== Stem metabolites of Peucedanum praeruptorum at fruiting versus vegetative stage (negative-mode LC-MS) ==

Peucedanum praeruptorum is a medicinal Apiaceae plant. Stems collected at the fruiting stage were compared with stems from the vegetative stage. Methanol extracts were analysed by untargeted reverse-phase UPLC-MS/MS in negative ion mode.

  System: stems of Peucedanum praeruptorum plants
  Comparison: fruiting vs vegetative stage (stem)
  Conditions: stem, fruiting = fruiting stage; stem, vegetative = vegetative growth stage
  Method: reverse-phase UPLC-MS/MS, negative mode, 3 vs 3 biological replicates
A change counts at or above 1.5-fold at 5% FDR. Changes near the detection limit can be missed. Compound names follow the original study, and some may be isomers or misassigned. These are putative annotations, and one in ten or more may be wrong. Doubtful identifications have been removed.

Of 35 compounds tested, 1 was higher and 19 lower in “stem, fruiting” than in “stem, vegetative”.

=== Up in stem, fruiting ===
Ribose: 4.2×.

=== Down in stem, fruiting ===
Azelaic acid: 16×; Shikimic acid: 10×; Phenylpyruvic acid: 9.1×; Malic acid: 8.7×; 2-Isopropylmalic acid: 6.9×; Uridine: 6.5×; 4-Hydroxybenzoic acid: 6.4×; Succinic acid: 5.4×; Scopoletin: 5×.
13-HODE: 4.7×; Mannitol: 4.5×; Pantothenic acid: 3.7×; Tyrosine: 3.6×; Aspartic acid: 3.5×; 16-Hydroxyhexadecanoic acid: 3.3×; 4-Hydroxybenzaldehyde: 3.3×; Guanosine: 3×; 3-Hydroxy-3-methylglutaric acid: 2.7×.
cis-Aconitic acid: 2.2×.

Many measured metabolites are lower in fruiting-stage stems, including malic acid, shikimic acid, azelaic acid, mannitol and the coumarin scopoletin, while ribose rises. The change is broad rather than confined to one pathway.